# TG 16:0_18:1_20:2

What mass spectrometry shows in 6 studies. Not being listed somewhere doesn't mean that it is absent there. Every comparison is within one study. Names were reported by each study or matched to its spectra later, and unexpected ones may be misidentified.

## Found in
liver (Mus musculus) [2 studies]
PANC-1 cells (Homo sapiens) [1 study]
blood plasma (Mus musculus) [1 study]
backfat (Sus scrofa) [1 study]
liver (Sus scrofa) [1 study]